# Metabolites in feces of hyperuricemic mice given live Limosilactobacillus fermentum M5e (negative-ion LC-MS)

Mice were made hyperuricemic with hypoxanthine, a purine precursor of urate, together with potassium oxonate, which blocks the urate-degrading enzyme uricase. They were also gavaged with live cells of Limosilactobacillus fermentum M5e, a human-derived strain that the study reports raises colonic expression of the urate exporter ABCG2. Feces were profiled by untargeted reversed-phase LC-MS in negative-ion mode.

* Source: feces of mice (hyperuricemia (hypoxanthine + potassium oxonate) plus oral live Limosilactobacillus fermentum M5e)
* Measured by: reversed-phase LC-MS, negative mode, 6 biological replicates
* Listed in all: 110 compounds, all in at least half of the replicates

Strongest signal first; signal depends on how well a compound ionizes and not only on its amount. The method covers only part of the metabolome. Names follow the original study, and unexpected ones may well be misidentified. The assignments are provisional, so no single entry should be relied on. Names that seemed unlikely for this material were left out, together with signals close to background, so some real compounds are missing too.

* FA 20:4
* Palmitic acid
* 10-Hydroxystearic acid
* Docosahexaenoic acid
* EPA
* FA 20:3
* 3,7-Dihydroxy-12-oxocholanoic acid
* Leucine
* LPE 16:0
* 13-HODE
* Succinic acid
* Deoxycholic acid
* PE 16:0_18:2
* Docosapentaenoic acid
* LPG 16:0
* LPG 18:1
* LPC 16:0
* FA 20:2
* LPE 18:1
* LPE 18:0
* 12,13-DiHOME
* Glutamic acid
* LPC 18:0
* Phenol sulfate
* PE 18:1_18:2
* Pantothenic acid
* Taurine
* LPC 18:1
* Tyrosine
* Ketoleucine
* Inosine
* Guanosine
* Phenyllactic acid
* Tryptophan
* LPI 16:0
* LPE 18:2
* Hexanoylglycine
* Ferulic acid
* Pyroglutamic acid
* 3-(3-Hydroxyphenyl)-3-hydroxypropanoic acid
* Ile-Ile
* 3-Hydroxymyristic acid
* Azelaic acid
* LPI 18:0
* Orotic acid
* Xanthine
* 3-Hydroxy-3-methylglutaric acid
* p-Cresol sulfate
* Aspartic acid
* LPE 16:1
* Gly-Leu
* Glu-Val
* Indoxyl sulfate
* 3-Hydroxydodecanoic acid
* LPI 18:2
* Taurodeoxycholic acid
* Ile-Phe
* 2-Methylbutyric acid
* Gluconic acid
* Indolelactic acid
* 2-Hydroxyphenylacetic acid
* Methionine
* 4-Hydroxybenzoic acid
* Leu-Glu
* Catechol sulfate
* Glycocholic acid
* Isobutyrylglycine
* LPI 18:1
* Citrulline
* LPE 20:4
* 3-Hydroxyoctanoic acid
* Caproic acid
* Threonine
* Glutamine
* Ile-Thr
* Ala-Leu
* Glutaric acid
* Ethylmalonic acid
* Catechol
* Glyceric acid
* Hippuric acid
* i-Urobilin
* Leu-Lys
* PE 16:0_16:1
* Asn-Ile
* Phenylacetic acid
* N-Acetylglutamic acid
* Guanine
* 2-Hydroxyglutaric acid
* Ile-Tyr
* Histidine
* N-Acetylneuraminic acid
* Citric acid
* Ala-Phe
* LPI 20:4
* Nicotinic acid
* Lys-Val
* Xanthosine
* Asn-Pro
* Malic acid
* Indole-3-propionic acid
* Urocanic acid
* Pipecolic acid
* CMP
* UMP
* Gly-Met
* Arg-Val
* AMP
* Ala-Met
* GMP

Arachidonic acid (FA 20:4) and palmitic acid lead the list. 10-Hydroxystearic acid comes next, ahead of docosahexaenoic acid; it is formed when gut bacteria, lactic acid bacteria among them, hydrate oleic acid.